**Effect of A769662 on neutral lipids of erastin-treated mouse embryonic fibroblasts (positive ion mode)**

SV40 large T-immortalized mouse embryonic fibroblasts were treated for 8 h with erastin, either alone or combined with the AMPK activator A769662. Neutral lipids were measured by reversed-phase LC-MS in positive ion mode. Erastin triggers ferroptosis by depleting glutathione. AMPK activation suppresses fatty acid synthesis through inhibitory phosphorylation of acetyl-CoA carboxylase.

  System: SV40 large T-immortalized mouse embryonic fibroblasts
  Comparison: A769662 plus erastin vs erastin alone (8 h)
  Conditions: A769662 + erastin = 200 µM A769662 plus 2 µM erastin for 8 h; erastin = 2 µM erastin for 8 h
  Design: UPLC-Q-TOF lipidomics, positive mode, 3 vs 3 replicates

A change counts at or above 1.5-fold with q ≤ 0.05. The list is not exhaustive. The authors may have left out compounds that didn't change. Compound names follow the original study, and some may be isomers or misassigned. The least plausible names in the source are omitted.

Of 38 compounds tested, none was higher and 24 lower in “A769662 + erastin” than in “erastin”.

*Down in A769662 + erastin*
  TG 58:5 [3.3x, q=0.05]
  TG 58:4 [3.1x, q=0.05]
  TG 58:7 [3x, q=0.05]
  TG 54:1 [3x, q=0.05]
  TG 60:10 [3x, q=0.05]
  TG 56:2 [3x, q=0.05]
  TG 54:5 [2.8x, q=0.05]
  TG 56:7 [2.7x, q=0.05]
  TG 54:2 [2.6x, q=0.05]
  TG 60:11 [2.6x, q=0.05]
  TG 58:6 [2.6x, q=0.05]
  TG 58:8 [2.6x, q=0.05]
  TG 56:6 [2.5x, q=0.05]
  TG 54:4 [2.4x, q=0.05]
  Cer 18:1;O2/24:0 [2.3x, q=0.05]
  TG 54:6 [2.3x, q=0.05]
  TG 56:8 [2.2x, q=0.05]
  TG 50:1 [2.2x, q=0.05]
  TG 54:7 [2.2x, q=0.05]
  TG 52:5 [2.1x, q=0.05]
  TG 50:4 [1.9x, q=0.05]
  TG 46:1 [1.9x, q=0.05]
  CE 22:6 [1.9x, q=0.05]
  TG 52:4 [1.8x, q=0.05]

Triacylglycerols across a wide range of chain lengths and unsaturation are about 2- to 3-fold lower with the combination, along with CE 22:6 and the ceramide Cer 18:1;O2/24:0. A769662 alone shows a similar decrease relative to vehicle.